# Metabolite changes between initiation and expansion in Dioscorea polystachya bulbils, negative-mode LC-MS

Chinese yam bulbils are aerial tubers that store starch and act as propagules. Field-grown Tiegun yam bulbils at the expansion stage (115 days after planting) were compared with bulbils at initiation (70 days) using untargeted reversed-phase LC-MS in negative ion mode on aqueous-methanol extracts of frozen tissue.

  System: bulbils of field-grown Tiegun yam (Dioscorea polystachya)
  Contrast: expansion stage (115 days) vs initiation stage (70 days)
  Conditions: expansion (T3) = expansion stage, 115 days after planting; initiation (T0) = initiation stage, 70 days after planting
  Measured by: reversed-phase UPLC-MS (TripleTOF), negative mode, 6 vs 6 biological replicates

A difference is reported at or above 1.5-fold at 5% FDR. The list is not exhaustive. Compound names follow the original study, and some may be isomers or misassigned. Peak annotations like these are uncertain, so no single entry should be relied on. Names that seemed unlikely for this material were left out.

Of 22 compounds compared, 4 were higher and 10 lower in “expansion (T3)” than in “initiation (T0)”.

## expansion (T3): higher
metabolite	fold	same_direction_in	q
UDP-glucose	11-fold	6/6	3e-07
LPC 18:2	3.1-fold	6/6	4e-07
Serine	1.8-fold	6/6	0.0005
Phosphate	1.6-fold	6/6	0.001

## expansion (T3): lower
molecule	fold	same_direction_in	q
Leu-Pro	32-fold	6/6	4e-08
Diosgenin 3-[glucosyl-(1->4)-rhamnosyl-(1->4)-glucoside]	9.2-fold	6/6	4e-08
Ile-Ser	7.7-fold	6/6	6e-09
Asp-Leu	5.6-fold	6/6	7e-08
Met-Leu	4.3-fold	6/6	0.0003
Succinic acid	2.5-fold	6/6	0.0002
Thr-Ile	2.5-fold	6/6	0.0002
Ala-Val	2.4-fold	6/6	4e-05
Val-Leu	1.8-fold	6/6	6e-06
Galactose	1.5-fold	6/6	1e-05

Short dipeptides such as Leu-Pro, Ile-Ser and Asp-Leu fall several-fold at expansion, and the diosgenin glycoside drops 9.2x. UDP-glucose rises 11x, with smaller increases in LPC 18:2 and serine. Comparisons are per tissue weight, so growing starch reserves may contribute to lower levels of other compounds.